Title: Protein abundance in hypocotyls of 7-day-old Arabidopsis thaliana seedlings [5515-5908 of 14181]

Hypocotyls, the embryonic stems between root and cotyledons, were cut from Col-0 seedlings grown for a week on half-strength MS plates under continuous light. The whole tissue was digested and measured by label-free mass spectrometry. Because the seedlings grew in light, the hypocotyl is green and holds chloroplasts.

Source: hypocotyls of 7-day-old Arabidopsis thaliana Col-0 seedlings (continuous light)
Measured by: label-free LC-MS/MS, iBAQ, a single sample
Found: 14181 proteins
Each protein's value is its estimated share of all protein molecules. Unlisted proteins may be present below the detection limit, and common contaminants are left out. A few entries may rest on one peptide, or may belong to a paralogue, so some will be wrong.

Rank	Symbol	Protein name	Amount (ppm)
5515	CB5LP	Cytochrome B5-like protein	12
5516	At4g31210	DNA topoisomerase	12
5517	At1g54730	Sugar transporter ERD6-like 5	12
5518	At4g04940	Transducin family protein / WD-40 repeat family protein	12
5519	D14	Strigolactone esterase D14	12
5520	AT1G70200		12
5521	At5g50840	Alpha-taxilin-like protein	12
5522	AIG2LD	AIG2-like protein D	12
5523	MRL1	Pentatricopeptide repeat-containing protein MRL1, chloroplastic	12
5524	VRN1	B3 domain-containing transcription factor VRN1	12
5525	At1g12850	At1g12850/F13K23_8	12
5526	At3g13230	At3g13230	12
5527	At3g45050	At3g45050	12
5528	At5g17190	Endoplasmic reticulum transmembrane protein	12
5529	At2g16860	Pre-mRNA-splicing factor SYF2	12
5530	At1g35220	FAM91 carboxy-terminus protein	12
5531	At1g64430	AT1G64430 protein	12
5532	HAL3A	Phosphopantothenoylcysteine decarboxylase	12
5533	PRR1	Pinoresinol reductase 1	12
5534	RSZ22A	Serine/arginine-rich splicing factor RSZ22A	12
5535	At1g77700	Pathogenesis-related thaumatin superfamily protein	12
5536	ATG18A	Autophagy-related protein 18a	12
5537	ACA7	Putative calcium-transporting ATPase 7, plasma membrane-type	12
5538	RH51	DEAD-box ATP-dependent RNA helicase 51	12
5539	At2g27260	(thale cress) hypothetical protein	12
5540	AT3G12915		12
5541	At1g77840	Probable eukaryotic translation initiation factor 5-2	12
5542	MPP10	M phase phosphoprotein 10	12
5543	AT3G52660		12
5544	RPI1	Probable ribose-5-phosphate isomerase 1	12
5545	At5g50150	AT5G50150 protein	12
5546	At4g29240	Cell wall hydroxyproline-rich glycoprotein	12
5547	CHS	Chalcone synthase	12
5548	CSY1	Citrate synthase 1, peroxisomal	12
5549	LCV2	Protein LIKE COV 2	12
5550	MDH3	Malate dehydrogenase 3, cytoplasmic	12
5551	SULTR4;1	Sulfate transporter 4.1, chloroplastic	12
5552	IREH1	Probable serine/threonine protein kinase IREH1	12
5553	At5g49900	Non-lysosomal glucosylceramidase	12
5554	RD29A	Low-temperature-induced 78 kDa protein	12
5555	SD11	G-type lectin S-receptor-like serine/threonine-protein kinase SD1-1	12
5556	KCS9	3-ketoacyl-CoA synthase 9	12
5557	At3g04500	(thale cress) hypothetical protein	12
5558	FKBP20-1	Peptidyl-prolyl cis-trans isomerase FKBP20-1	12
5559	VPS2.1	Vacuolar protein sorting-associated protein 2 homolog 1	12
5560	TGG3	Putative myrosinase 3	12
5561	At3g19320	Leucine-rich repeat (LRR) family protein	12
5562	ARC5	Dynamin-like protein ARC5	12
5563	TFIIS	Transcription elongation factor TFIIS	12
5564	At5g38200	Uncharacterized protein	12
5565	SMU2	Suppressor of mec-8 and unc-52 protein homolog 2	12
5566	At5g06770	Zinc finger CCCH domain-containing protein 52	12
5567	At2g06010	AT2G06010 protein	12
5568	At3g04470	Uncharacterized protein At3g04470	12
5569	AIG2LA	AIG2-like protein A	12
5570	At5g12190	Splicing factor 3B subunit 6-like protein	12
5571	BRI1	Protein BRASSINOSTEROID INSENSITIVE 1	12
5572	At1g43900	Probable protein phosphatase 2C 11	12
5573	DHFS	Dihydrofolate synthetase	12
5574	At2g23370	Cyclin delta-3	12
5575	PUR3	Phosphoribosylglycinamide formyltransferase, chloroplastic	12
5576	FLS3	Flavonol synthase 3	12
5577	AHP3	Histidine-containing phosphotransfer protein 3	12
5578	AT5G50310		12
5579	At1g48110	Uncharacterized protein At1g48110	12
5580	APRF1	Protein ANTHESIS POMOTING FACTOR 1	12
5581	At5g07870	HXXXD-type acyl-transferase family protein	12
5582	STP1	Sugar transport protein 1	12
5583	At3g10530	BING4 C-terminal domain-containing protein	12
5584	At5g05100	(thale cress) hypothetical protein	12
5585	At4g17540	Uncharacterized protein	12
5586	At2g33600	CRL2	12
5587	SRT2	NAD-dependent protein deacylase SRT2	12
5588	At1g60620	DNA-directed RNA polymerases I and III subunit RPAC1	11
5589	At5g04440	(thale cress) hypothetical protein	11
5590	AT5G48430		11
5591	GGH1	Gamma-glutamyl hydrolase 1	11
5592	At2g20950	Phospholipase-like protein (PEARLI 4) family protein	11
5593	At4g39880	Large ribosomal subunit protein uL23m	11
5594	At1g49975	AT1G49975 protein	11
5595	At5g16810	Protein kinase domain-containing protein	11
5596	BAG3	BAG family molecular chaperone regulator 3	11
5597	CHER1	Choline transporter protein 1	11
5598	At5g41770	Crooked neck protein, putative / cell cycle protein	11
5599	VPS36	Vacuolar protein sorting-associated protein 36	11
5600	ENDO4	Endonuclease 4	11
5601	URT1	UTP:RNA uridylyltransferase 1	11
5602	At5g52780	Uncharacterized protein PAM68-like	11
5603	At1g78010	TrmE-type G domain-containing protein	11
5604	PER8	Peroxidase 8	11
5605	SNAT2	GCN5-related N-acetyltransferase 1, chloroplastic	11
5606	At1g48210	Protein kinase superfamily protein	11
5607	At5g63670	Transcription elongation factor SPT4 homolog 2	11
5608	At5g45020	AT5g45020/K21C13_21	11
5609	TCP14	Transcription factor TCP14	11
5610	AT5G17900		11
5611	At3g22120	Hydrophobic seed protein domain-containing protein	11
5612	AT5G47420		11
5613	At5g26880	AGL26	11
5614	SDH7A	Succinate dehydrogenase subunit 7A, mitochondrial	11
5615	At3g03060	AAA+ ATPase domain-containing protein	11
5616	HDA14	Histone deacetylase 14, chloroplastic	11
5617	CRRSP38	Cysteine-rich repeat secretory protein 38	11
5618	UGT76E9	UDP-glycosyltransferase 76E9	11
5619	ALB4	ALBINO3-like protein 1, chloroplastic	11
5620	At2g28360	SIT4 phosphatase-associated family protein	11
5621	MGP4	UDP-D-xylose:L-fucose alpha-1,3-D-xylosyltransferase MGP4	11
5622	PRP38	Pre-mRNA-splicing factor 38	11
5623	At5g52180	Dbj|BAA83359.1	11
5624	PHYB	Phytochrome B	11
5625	AN	C-terminal binding protein AN	11
5626	At1g29830	Uncharacterized protein	11
5627	UGT90A1	UDP-glycosyltransferase 90A1	11
5628	PYM	Partner of Y14 and mago	11
5629	At3g18230	Uncharacterized protein At3g18230	11
5630	At4g03150	Uncharacterized protein	11
5631	At5g48800	BTB/POZ domain-containing protein At5g48800	11
5632	LSH10	Protein LIGHT-DEPENDENT SHORT HYPOCOTYLS 10	11
5633	At3g02420	AT3g02420/F16B3_5	11
5634	RH46	DEAD-box ATP-dependent RNA helicase 46	11
5635	At3g53470	2,3-bisphosphoglycerate-independent phosphoglycerate mutase	11
5636	At1g10850	Receptor-kinase isolog	11
5637	At2g03480	Probable methyltransferase PMT5	11
5638	At2g20550	AT2G20550 protein	11
5639	At3g50370	Uncharacterized protein	11
5640	SCYL2B	SCY1-like protein 2 B	11
5641	At1g31550	GDSL esterase/lipase At1g31550	11
5642	KIN13A	Kinesin-like protein KIN-13A	11
5643	At1g29320	At1g29320	11
5644	PXC3	Leucine-rich repeat receptor-like tyrosine-protein kinase PXC3	11
5645	LTPG22	Non-specific lipid transfer protein GPI-anchored 22	11
5646	CDC73	Protein CDC73 homolog	11
5647	GNAT5	GCN5-related N-acetyltransferase 5, chloroplastic	11
5648	ELP4	Elongator complex protein 4	11
5649	At2g37680	Glucose-induced degradation-like protein	11
5650	At3g16200	DNA-directed RNA polymerase subunit beta	11
5651	AT3G26780		11
5652	WIN2	Probable protein phosphatase 2C 59	11
5653	CRCK2	Calmodulin-binding receptor-like cytoplasmic kinase 2	11
5654	At5g11910	Alpha/beta-Hydrolases superfamily protein	11
5655	NUP160	Nuclear pore complex protein NUP160	11
5656	At1g26740	Large ribosomal subunit protein bL32m	11
5657	At3g08840	D-alanine-D-alanine ligase family	11
5658	ABCC4	ABC transporter C family member 4	11
5659	At4g27390	Uncharacterized protein AT4g27390	11
5660	CXE18	Probable carboxylesterase 18	11
5661	At1g74530	At1g74530	11
5662	MEMB11	Membrin-11	11
5663	THO3	THO complex subunit 3	11
5664	At5g41050	(thale cress) hypothetical protein	11
5665	At4g15420	Ubiquitin fusion degradation UFD1 family protein	11
5666	TBL25	Protein trichome birefringence-like 25	11
5667	AT5G43460		11
5668	At2g41380	(thale cress) hypothetical protein	11
5669	COAE	Dephospho-CoA kinase	11
5670	IDN2	Protein INVOLVED IN DE NOVO 2	11
5671	ASK10	Shaggy-related protein kinase kappa	11
5672	At1g20540	Transducin/WD40 repeat-like superfamily protein	11
5673	BPG2	GTP-binding protein BRASSINAZOLE INSENSITIVE PALE GREEN 2, chloroplastic	11
5674	At1g32520	Uncharacterized protein At1g32520	11
5675	AP3M	AP-3 complex subunit mu	11
5676	POLA2		11
5677	At2g46900	AT2G46900 protein	11
5678	TBL40	Protein trichome birefringence-like 40	11
5679	At2g18330	AAA-type ATPase family protein	11
5680	RALF23	Rapid alkalinization factor 23	11
5681	LARP1C	La-related protein 1C	11
5682	At5g58190	YTH domain-containing family protein	11
5683	ISE2	DExH-box ATP-dependent RNA helicase DExH15 chloroplastic	11
5684	STY8	Serine/threonine-protein kinase STY8	11
5685	At1g73885	AT-rich interactive domain protein	11
5686	At1g06720	P-loop containing nucleoside triphosphate hydrolases superfamily protein	11
5687	MED18	Mediator of RNA polymerase II transcription subunit 18	11
5688	CSLA2	Glucomannan 4-beta-mannosyltransferase 2	11
5689	TCP8	Transcription factor TCP8	11
5690	AT3G49800		11
5691	OSM34	Osmotin-like protein OSM34	11
5692	ndhN	NAD(P)H-quinone oxidoreductase subunit N, chloroplastic	11
5693	At1g63810	Nucleolar protein	11
5694	RRP4	Exosome complex component RRP4 homolog	11
5695	ML1	Protein MEI2-like 1	11
5696	MTACP1	Acyl carrier protein 1, mitochondrial	11
5697	EMB514	Protein EMBRYO DEFECTIVE 514	11
5698	At1g65560	Zinc-binding dehydrogenase family protein	11
5699	PUB13	U-box domain-containing protein 13	11
5700	ARID3	AT-rich interactive domain-containing protein 3	11
5701	ALG9	Alpha-1,2-mannosyltransferase ALG9	11
5702	At2g15270	PRKR-interacting protein 1	11
5703	ARID4	AT-rich interactive domain-containing protein 4	11
5704	M3KE1	MAP3K epsilon protein kinase 1	11
5705	At3g58180	Deoxyhypusine hydroxylase	11
5706	At2g38600	HAD superfamily, subfamily IIIB acid phosphatase	11
5707	ASK1	Shaggy-related protein kinase alpha	11
5708	At2g41900	Zinc finger CCCH domain-containing protein 30	11
5709	KU80	ATP-dependent DNA helicase 2 subunit KU80	11
5710	RGLG2	E3 ubiquitin-protein ligase RGLG2	11
5711	SNX2B	Sorting nexin 2B	11
5712	HDA2	Histone deacetylase 2	11
5713	AT5G56020		11
5714	SYTF		11
5715	CID7	Polyadenylate-binding protein-interacting protein 7	11
5716	At4g10440	Probable methyltransferase PMT17	11
5717	At1g18720	At1g18720/F6A14_17	11
5718	FIGL1	ATPase family AAA domain-containing protein FIGL1	11
5719	At1g21090	(thale cress) hypothetical protein	11
5720	At5g25040	Probable folate-biopterin transporter 5	11
5721	At3g28670	At3g28670	11
5722	At3g56120	tRNA (guanine(37)-N(1))-methyltransferase 1	11
5723	At4g04980	Uncharacterized protein At4g04980	11
5724	AT4G16330		11
5725	BZIP30	bZIP transcription factor 30	11
5726	CPK8	Calcium-dependent protein kinase 8	11
5727	PAPS1	Nuclear poly(A) polymerase 1	11
5728	GLCNAC1PUT2	UDP-N-acetylglucosamine diphosphorylase 2	11
5729	UGT75B2	UDP-glycosyltransferase 75B2	11
5730	MCM5	DNA replication licensing factor MCM5	11
5731	BBR	E3 ubiquitin ligase BIG BROTHER-related	11
5732	PRA1F4	PRA1 family protein F4	11
5733	At5g19590	(thale cress) hypothetical protein	11
5734	COG0212	5-formyltetrahydrofolate cyclo-ligase-like protein COG0212	11
5735	EXL5	Protein EXORDIUM-like 5	11
5736	VCC	Protein VASCULATURE COMPLEXITY AND CONNECTIVITY	11
5737	At4g12230	Maspardin	11
5738	At5g66150	Probable alpha-mannosidase At5g66150	11
5739	SEU	Transcriptional corepressor SEUSS	11
5740	CNX3	Cyclic pyranopterin monophosphate synthase, mitochondrial	11
5741	ACO4	1-aminocyclopropane-1-carboxylate oxidase 4	11
5742	At3g17130	Plant invertase/pectin methylesterase inhibitor superfamily protein	11
5743	At3g13150	Pentatricopeptide repeat-containing protein At3g13150	11
5744	At5g26110	non-specific serine/threonine protein kinase	11
5745	MIP3	Sec1 family domain-containing protein MIP3	11
5746	At2g24330	Uncharacterized protein At2g24330	11
5747	At5g44860	(thale cress) hypothetical protein	11
5748	At2g47250	Probable pre-mRNA-splicing factor ATP-dependent RNA helicase DEAH3	11
5749	At1g08570	Thioredoxin-like 1-1, chloroplastic	11
5750	At3g08910	J domain-containing protein	11
5751	PRMT12	Probable protein arginine N-methyltransferase 1.2	11
5752	RLK7	Receptor-like protein kinase 7	11
5753	PYG7	Tetratricopeptide repeat domain-containing protein PYG7, chloroplastic	11
5754	PAI2	N-(5'-phosphoribosyl)anthranilate isomerase 2, chloroplastic	11
5755	HY5	Transcription factor HY5	11
5756	At3g10020	Plant/protein	11
5757	At1g27150	T7N9.21	11
5758	CuAOgamma1	Amine oxidase [copper-containing] gamma 1	11
5759	At3g18430	Calcineurin b subunit (Protein phosphatase 2b regulatory subunit)-like protein	11
5760	ATARLB1		11
5761	At5g02940	Putative ion channel POLLUX-like 1	11
5762	At1g02020	Nitroreductase family protein	11
5763	VPS45	Vacuolar protein sorting-associated protein 45 homolog	11
5764	At1g15540	2-oxoglutarate-dependent dioxygenase-like protein	11
5765	RAPTOR1	Regulatory-associated protein of TOR 1	11
5766	LAC12	Laccase-12	11
5767	COAD	Phosphopantetheine adenylyltransferase	11
5768	At5g41330	BTB/POZ domain-containing protein At5g41330	11
5769	At5g49930	Uncharacterized protein At5g49930	11
5770	PDV2	Plastid division protein PDV2	11
5771	TOL5	TOM1-like protein 5	11
5772	At3g27180	At3g27180	11
5773	UBP2	Ubiquitin carboxyl-terminal hydrolase 2	11
5774	GGT2	Glutathione hydrolase 2	11
5775	At5g49110	Fanconi anemia group I-like protein	11
5776	UEV1A	Ubiquitin-conjugating enzyme E2 variant 1A	11
5777	At4g37820	Transmembrane protein	11
5778	AIH	Agmatine deiminase	11
5779	BBD1	Bifunctional nuclease 1	11
5780	GAE5	UDP-glucuronate 4-epimerase 5	11
5781	PYL2	Abscisic acid receptor PYL2	11
5782	At4g24100	Protein kinase domain-containing protein	11
5783	At1g72690	At1g72690	11
5784	At5g49400	(thale cress) hypothetical protein	11
5785	HXK3	Hexokinase-3	11
5786	At1g14620	Large ribosomal subunit protein mL46	11
5787	MOT2	Molybdate transporter 2	11
5788	SKIP16	F-box protein SKIP16	11
5789	TMK1	Receptor protein kinase TMK1	11
5790	At5g11960	Probable magnesium transporter NIPA9	11
5791	At1g30130	At1g30130	11
5792	PTB	Polypyrimidine tract-binding protein homolog 1	11
5793	ENDO1	Endonuclease 1	11
5794	At1g03280	TFIIE-alpha 1	11
5795	ESP1		11
5796	At5g53800	Uncharacterized protein	11
5797	UPF3	Regulator of nonsense transcripts UPF3	11
5798	At1g64850	At1g64850/F13O11_15	11
5799	At4g11860	Uncharacterized protein AT4g11860	11
5800	OEP21A	Outer envelope pore protein 21A, chloroplastic	11
5801	CLT3	Protein CLT3, chloroplastic	11
5802	BSK8	Serine/threonine-protein kinase BSK8	11
5803	MOS2	Protein MOS2	11
5804	CRY1	Cryptochrome-1	11
5805	At4g12600	Ribosomal protein L7Ae/L30e/S12e/Gadd45 family protein	11
5806	AT3G49990		11
5807	RFC3	Replication factor C subunit 3	11
5808	CYP708A2	Cytochrome P450 708A2	11
5809	TOR	Serine/threonine-protein kinase TOR	10
5810	UBC16	Probable ubiquitin-conjugating enzyme E2 16	10
5811	GLO5	Glycolate oxidase 3	10
5812	PAL4	Phenylalanine ammonia-lyase 4	10
5813	GSTF4	Glutathione S-transferase F4	10
5814	SQS1	Squalene synthase 1	10
5815	PEX11B	Peroxisomal membrane protein 11B	10
5816	NUG2	Nuclear/nucleolar GTPase 2	10
5817	At1g71350	At1g71350	10
5818	At3g01930	Major facilitator superfamily protein	10
5819	At2g16630	Uncharacterized protein At2g16630	10
5820	At5g35200	Putative clathrin assembly protein At5g35200	10
5821	OBGL	GTP-binding protein OBGC, chloroplastic	10
5822	At2g31740	S-adenosyl-L-methionine-dependent methyltransferases superfamily protein	10
5823	At3g49601	Pre-mRNA-splicing factor	10
5824	NAR1	Protein NAR1	10
5825	DEK1	DEK domain-containing chromatin-associated protein 1	10
5826	At4g38550	Phospholipase-like protein (PEARLI 4) family protein	10
5827	SUVH3	Histone-lysine N-methyltransferase, H3 lysine-9 specific SUVH3	10
5828	At1g42440	At1g42440/F7F22_7	10
5829	RNC1	Ribonuclease III domain-containing protein RNC1, chloroplastic	10
5830	CRR41	Protein CHLORORESPIRATORY REDUCTION 41, chloroplastic	10
5831	NFYA7	Nuclear transcription factor Y subunit A-7	10
5832	ATXR2	Histone-lysine N-methyltransferase ATXR2	10
5833	AT4G38500		10
5834	PMD1	Peroxisomal and mitochondrial division factor 1	10
5835	TIP4-1	Aquaporin TIP4-1	10
5836	MFDX1	Adrenodoxin-like protein 1, mitochondrial	10
5837	At2g23940	Transmembrane protein	10
5838	At1g14170	F7A19.25 protein	10
5839	At1g05720	Selenoprotein F	10
5840	At3g12370	Large ribosomal subunit protein uL10c	10
5841	At2g42310	Uncharacterized protein	10
5842	At3g22980	Elongation factor-like 1	10
5843	NTL9	Protein NTM1-like 9	10
5844	At3g60910	S-adenosyl-L-methionine-dependent methyltransferases superfamily protein	10
5845	At3g18760	Translation elongation factor EF1B/ribosomal protein S6 family protein	10
5846	AIG2LC	AIG2-like protein C	10
5847	GULLO5	L-gulonolactone oxidase 5	10
5848	PUB41	U-box domain-containing protein 41	10
5849	AIR3	Subtilisin-like protease SBT5.3	10
5850	At1g52320	Kinesin-like protein	10
5851	GLIP2	GDSL esterase/lipase 2	10
5852	RPS7	Small ribosomal subunit protein uS7m	10
5853	ENDO5	Endonuclease 5	10
5854	SUC4	Sucrose transport protein SUC4	10
5855	CCR4-4	Carbon catabolite repressor protein 4 homolog 4	10
5856	SETH3	Probable arabinose 5-phosphate isomerase	10
5857	UGT80B1	Sterol 3-beta-glucosyltransferase UGT80B1	10
5858	TBL24	Protein trichome birefringence-like 24	10
5859	COX11	Cytochrome c oxidase assembly protein COX11, mitochondrial	10
5860	At1g78460	(thale cress) hypothetical protein	10
5861	At4g22530	S-adenosyl-L-methionine-dependent methyltransferases superfamily protein	10
5862	GCP3	Gamma-tubulin complex component 3	10
5863	AHB2	Anaerobic nitrite reductase AHB2	10
5864	RUS6	Protein root UVB sensitive 6	10
5865	NLE1	Notchless protein homolog	10
5866	At1g75980	Single hybrid motif superfamily protein	10
5867	At1g36320	Uncharacterized protein	10
5868	GSTF12	Glutathione S-transferase F12	10
5869	At1g66520	Methionyl-tRNA formyltransferase, mitochondrial	10
5870	PAGR	Protein PECTIC ARABINOGALACTAN SYNTHESIS-RELATED	10
5871	At1g22850	(thale cress) hypothetical protein	10
5872	MitHPPK/DHPS	Folate synthesis bifunctional protein, mitochondrial	10
5873	At5g45490	Probable disease resistance protein At5g45490	10
5874	GPA1	Guanine nucleotide-binding protein alpha-1 subunit	10
5875	LACS3	Long chain acyl-CoA synthetase 3	10
5876	At3g25940	DNA-directed RNA polymerase subunit	10
5877	YLS8	Thioredoxin-like protein YLS8	10
5878	KAO2	Ent-kaurenoic acid oxidase 2	10
5879	At2g38580	Mitochondrial ATP synthase D chain-related protein	10
5880	At5g24840	tRNA (guanine-N(7)-)-methyltransferase	10
5881	At3g47610	(thale cress) hypothetical protein	10
5882	RIN4	RPM1-interacting protein 4	10
5883	At4g34730	Probable ribosome-binding factor A, chloroplastic	10
5884	CYP79B3	Tryptophan N-monooxygenase 2	10
5885	At5g65685	starch synthase	10
5886	CXE1	Probable carboxylesterase 1	10
5887	WRKY1	WRKY transcription factor 1	10
5888	BIR2	Inactive LRR receptor-like serine/threonine-protein kinase BIR2	10
5889	At3g53950	Aldehyde oxidase GLOX	10
5890	ZFN2	Zinc finger CCCH domain-containing protein 26	10
5891	MVD2	Diphosphomevalonate decarboxylase MVD2, peroxisomal	10
5892	TON2	Probable serine/threonine-protein phosphatase 2A regulatory subunit B'' subunit TON2	10
5893	ECA3	Calcium-transporting ATPase 3, endoplasmic reticulum-type	10
5894	At1g15060	Alpha/beta hydrolase family protein	10
5895	TON1A	Protein TONNEAU 1a	10
5896	CTU2	Cytoplasmic tRNA 2-thiolation protein 2	10
5897	NUP88	Nuclear pore complex protein NUP88	10
5898	At5g26330	At5g26330	10
5899	NTMC2T6.1	C2 domain-containing protein At1g53590	10
5900	THG1	tRNA(His) guanylyltransferase 1	10
5901	At1g56140	Probable LRR receptor-like serine/threonine-protein kinase At1g56140	10
5902	At4g08320	TPR8	10
5903	MAP65-6	65-kDa microtubule-associated protein 6	10
5904	At1g48950	Uncharacterized protein	10
5905	At4g33110	S-adenosyl-L-methionine-dependent methyltransferases superfamily protein	10
5906	TKPR2	Tetraketide alpha-pyrone reductase 2	10
5907	SAC9	Probable phosphoinositide phosphatase SAC9	10
5908	At2g16710	Iron-sulfur assembly protein IscA-like 1, mitochondrial	10